3-Methyladipic acid

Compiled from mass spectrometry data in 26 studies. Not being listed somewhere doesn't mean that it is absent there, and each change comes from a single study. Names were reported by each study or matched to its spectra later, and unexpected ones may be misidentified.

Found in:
• blood plasma (Homo sapiens) | 7 studies
• feces (Homo sapiens) | 5 studies
• urine (Homo sapiens) | 4 studies
• feces (Mus musculus) | 3 studies
• cecal contents (Mus musculus) | 2 studies
• liver (Mus musculus) | 2 studies
• blood serum (Mus musculus) | 2 studies
• blood serum (Homo sapiens) | 1 study
• blood plasma (Mus musculus) | 1 study
• cecal content (Rattus norvegicus) | 1 study
• blood serum (Rattus norvegicus) | 1 study
• blood serum (Sus scrofa) | 1 study

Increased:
• cecal contents of female C57BL/6N mice; Lactobacillus xujianguonis HT111-2 vs no treatment, both with DSS colitis: 2.3× (n=6)
• cecal content of 7-week-old female C57BL/6 mice; Charles River (hyperparasitemia-susceptible) vs Jackson (resistant) vendor mice: 3.6× (n=6)
• cecal content of 7-week-old female C57BL/6 mice; Envigo (hyperparasitemia-susceptible) vs Jackson (resistant) vendor mice: 3.1× (n=6)
• feces of male BALB/c mice; paeonol 50 mg/kg vs vehicle, both with 3% DSS colitis: 1.7× (n=7)

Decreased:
• fasting blood plasma of adults in an inpatient feeding trial; ultra-processed diet vs unprocessed diet (2 weeks each, crossover): 1.8× (n=20)
• cecal contents of female C57BL/6N mice; DSS-induced colitis vs normal control: 8.6× (n=6)
• human feces; infants vs their mothers: 5.5× (n=65)
• urine (spot and 24-h) of adults in an inpatient feeding trial; ultra-processed diet vs unprocessed diet (2 weeks each, crossover): 3.6× (n=20)